Rhizosphere soil metabolites of soybean inoculated with Nigrospora oryzae, with or without the mycorrhizal fungus Rhizophagus intraradices

Soybean plants were grown with defined fungal inocula, and at flowering the soil clinging tightly to the roots was washed off and profiled by reverse-phase LC-MS in positive mode. Rhizophagus intraradices is an arbuscular mycorrhizal fungus that colonises roots and trades soil nutrients for plant carbon. Nigrospora oryzae is a filamentous ascomycete found on and in plants. Both sides received N. oryzae, so the comparison isolates the effect of adding the mycorrhizal fungus.

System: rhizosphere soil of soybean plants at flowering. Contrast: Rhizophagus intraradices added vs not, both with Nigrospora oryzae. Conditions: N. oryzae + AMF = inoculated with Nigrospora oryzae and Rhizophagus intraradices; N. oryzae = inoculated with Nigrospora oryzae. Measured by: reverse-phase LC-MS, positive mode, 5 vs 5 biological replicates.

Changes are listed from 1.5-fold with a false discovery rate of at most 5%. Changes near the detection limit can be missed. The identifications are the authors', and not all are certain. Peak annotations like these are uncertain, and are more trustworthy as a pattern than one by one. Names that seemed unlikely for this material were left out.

Of 21 compounds tested, 1 was higher and none lower in “N. oryzae + AMF” than in “N. oryzae”.

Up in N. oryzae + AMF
• Thymine	3x, 5/5 agree

Thymine, a nucleobase, passed the test and was higher in soil from mycorrhizal plants. Rhizosphere soil mixes root exudates, microbial cells and their breakdown products, so the source of a nucleobase cannot be assigned to plant, fungus or bacteria from these data alone.